TG 16:0_16:0_16:0

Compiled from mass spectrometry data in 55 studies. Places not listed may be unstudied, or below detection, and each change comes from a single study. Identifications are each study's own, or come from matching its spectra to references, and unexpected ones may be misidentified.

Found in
- blood plasma (Homo sapiens) | 4 studies
- liver (Mus musculus) | 4 studies
- heart (Mus musculus) | 4 studies
- blood plasma (Mus musculus) | 3 studies
- shoot (Arabidopsis thaliana) | 1 study
- coelomic fluid (Azumapecten farreri) | 1 study
- wing (Bombyx mori) | 1 study
- BmN cells (Bombyx mori) | 1 study
- liver (Canis lupus familiaris) | 1 study
- lung (Canis lupus familiaris) | 1 study
- lung (Canis lupus familiaris with Toxocara canis) | 1 study
- seed (Coffea arabica) | 1 study
- CHO-DXB11 cells (Cricetulus griseus) | 1 study
- kidney marrow (Danio rerio) | 1 study
- cultured cells (Emiliania huxleyi) | 1 study
- cultured cells (Emiliania huxleyi with Emiliania huxleyi virus) | 1 study
- peripheral blood mononuclear cells (Homo sapiens) | 1 study
- HCT116 cells (Homo sapiens) | 1 study
- colorectal tumor (Homo sapiens) | 1 study
- NCI-H460 cells (Homo sapiens) | 1 study
- HEC-1-B cells (Homo sapiens) | 1 study
- cortical organoids (Homo sapiens) | 1 study
- saliva (Homo sapiens) | 1 study
- urine (Homo sapiens) | 1 study
- blood serum (Homo sapiens) | 1 study
- gingiva (Homo sapiens) | 1 study
- HepG2 cells (Homo sapiens) | 1 study
- cerebral cortex (Homo sapiens) | 1 study
- corpus callosum (Homo sapiens) | 1 study
- PANC-1 cells (Homo sapiens) | 1 study
- SW1990 cells (Homo sapiens) | 1 study
- larva (Lysiphlebia japonica) | 1 study
- pupa (Lysiphlebia japonica) | 1 study
- gastrocnemius muscle (Mus musculus) | 1 study
- skin wound (Mus musculus) | 1 study
- skin (Mus musculus) | 1 study
- colon (Mus musculus) | 1 study
- milk (Mus musculus) | 1 study
- renal proximal tubule cells (Mus musculus) | 1 study
- brain (Mus musculus) | 1 study
- kidney (Mus musculus) | 1 study
- cerebral cortex (Mus musculus) | 1 study
- retina (Mus musculus) | 1 study
- alveolar macrophages (Mus musculus) | 1 study
- skeletal muscle satellite cells (Ovis aries) | 1 study
- left ventricle (Papio anubis) | 1 study
- cultured cells (Saccharomyces cerevisiae) | 1 study
- backfat (Sus scrofa) | 1 study
- liver (Sus scrofa) | 1 study
- larva (Tenebrio molitor) | 1 study
- berry (Vitis vinifera) | 1 study

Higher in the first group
- FH-deficient RCC vs no-tumor controls [human blood plasma]: 2.8x (n=10)
- palmitate (0.25 mM, 24 h) vs untreated [human HepG2 hepatoma cells]: 27x (n=3)
- pupae vs 3-day-old larvae [whole bodies of the parasitoid wasp Lysiphlebia japonica dissected from cotton-melon aphids]: 14x (n=6)

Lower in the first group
- ECI2 overexpression vs negative control vector [human HCT116 colorectal cancer cells]: 2.1x (n=3)